## Lipids of gonadal (periovarian) white adipose tissue from adult female Kunming mice

Gonadal white adipose tissue surrounds the ovary in female mice and is the most commonly studied visceral fat depot of rodents. Samples came from 32-week-old Kunming outbred mice. They were profiled by untargeted reversed-phase LC-MS in negative-ion mode, where free fatty acids and phospholipids are seen but triglycerides are not.

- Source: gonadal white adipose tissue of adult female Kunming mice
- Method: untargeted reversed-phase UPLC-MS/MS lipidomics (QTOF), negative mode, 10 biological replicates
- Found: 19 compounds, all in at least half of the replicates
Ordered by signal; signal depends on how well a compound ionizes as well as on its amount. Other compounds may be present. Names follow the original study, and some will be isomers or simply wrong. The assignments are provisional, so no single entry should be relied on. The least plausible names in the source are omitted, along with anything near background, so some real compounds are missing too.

Linoleic acid; Oleic acid; PS 18:0_20:4; PE P-18:0_22:6; Taurine; LPE 18:0; PE 16:0_18:2; Docosahexaenoic acid; alpha-Linolenic acid.
PE P-18:0/22:4; LPE 18:1; Stearic acid; Palmitic acid; LPI 18:0; 9,10-DiHOME; Palmitoleic acid; PA 18:1_18:1; Phenylalanine.
FA 20:3.

Linoleic acid is the most intense free fatty acid here, ahead of oleic acid. The other leading signals are a stearoyl-arachidonoyl phosphatidylserine and a DHA-containing ethanolamine plasmalogen. The linoleate-derived diol 9,10-DiHOME is also detected.